**S1P d18:1**

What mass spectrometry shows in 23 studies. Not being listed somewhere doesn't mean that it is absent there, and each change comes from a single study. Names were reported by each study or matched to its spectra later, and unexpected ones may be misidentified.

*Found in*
- blood serum (Mus musculus) — 4 studies
- blood serum (Homo sapiens) — 3 studies
- blood plasma (Homo sapiens) — 2 studies
- blood serum (Rattus norvegicus) — 2 studies
- blood serum (Bos taurus) — 1 study
- blood plasma (Bos taurus) — 1 study
- blood serum (Canis lupus familiaris) — 1 study
- blood plasma (Canis lupus familiaris) — 1 study
- blood serum (Capra hircus) — 1 study
- blood plasma (Gallus gallus) — 1 study
- blood plasma (Gallus gallus with Mycoplasma synoviae) — 1 study
- subcutaneous adipose tissue (Gallus gallus domesticus) — 1 study
- HK-2 cells (Homo sapiens) — 1 study
- 4T1 tumor (Mus musculus) — 1 study
- blood serum (Ovis aries) — 1 study
- blood plasma (Rattus norvegicus) — 1 study
- blood plasma (Sus scrofa) — 1 study

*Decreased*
- serum of adult COVID-19 patients without major comorbidities; fatal vs asymptomatic COVID-19: 1.6× (n=16)